**Metabolites detected in the phloem zone of aspen (Populus tremula) stems, positive-mode LC-MS**

Stem blocks from mature field-grown aspen trees of one clone were cryosectioned tangentially through the wood-forming zone. The outermost section, containing phloem and neighbouring extraxylary tissue, was analysed by reversed-phase LC-MS in positive ion mode. Salicinoids such as salicin, salicortin and tremulacin are phenolic glycosides typical of poplars and willows. Most compound names are putative annotations based on MS/MS.

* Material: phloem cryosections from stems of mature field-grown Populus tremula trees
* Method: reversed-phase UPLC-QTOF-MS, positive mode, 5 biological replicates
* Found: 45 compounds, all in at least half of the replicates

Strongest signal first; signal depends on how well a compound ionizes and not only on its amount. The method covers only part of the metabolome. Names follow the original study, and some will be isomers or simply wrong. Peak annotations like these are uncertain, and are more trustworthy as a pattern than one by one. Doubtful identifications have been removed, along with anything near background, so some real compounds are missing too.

1. Salicortin
2. Tremulacin
3. HCH-salicortin
4. Salicyloylsalicin
5. Salicin
6. Salicylic acid glucoside
7. MGDG 18:3_18:3
8. Populoside B
9. PE 18:2_18:2
10. 4'-O-Feruloylsalicin
11. DGDG 18:3_18:3
12. Feruloylsalicyloylsalicin or 5-Hydroxyconiferyltremuloidin
13. 4'-O-Caffeoylsalicin
14. threo-Guaiacylglycerol beta-coniferyl ether
15. Populoside
16. Phenylalanine
17. Coumaroyl galactosylglycerol
18. 4'-O-Feruloyl-4-hydroxysalicin
19. Syringic acid glucoside
20. MGDG 18:2_18:3
21. Grandidentoside
22. Catechin
23. Tremuloidin
24. DGDG 16:0_18:3
25. Feruloyl glucoside
26. MGDG 18:2_18:2
27. Gentisic acid 2-O-glucoside
28. 5-Hydroxyconiferaldehyde arabinopyranosyl-(1-6)-glucopyranoside
29. Methyl salicylate 2-O-glucoside
30. DGDG 18:2_18:3
31. G(8-O-4)G
32. Sinapoylsalicin
33. LPE 18:2
34. 2'-O- or 6'-O-Feruloyl salicylic acid glucoside
35. Benzoyl glucose
36. Trichocarposide
37. Salirepin
38. DGDG 18:2_18:2
39. LPE 16:0
40. Hydroxybenzoic acid
41. Vanillic acid glucoside
42. G(t8-O-4)S(8-O-4)S
43. G(t8-O-4)G(8-5)G
44. G(8-O-4)G(8-O-4)S(8-O-4)S'
45. Salicylic acid salicyl-6-hydroxy-2-cyclohexen-on-oyl ester

Salicortin, tremulacin, salicin and salicyloylsalicin make up most of the leading signal. Plastid galactolipids (MGDG and DGDG) also appear, which fits green tissue in the bark. The section includes more than phloem alone.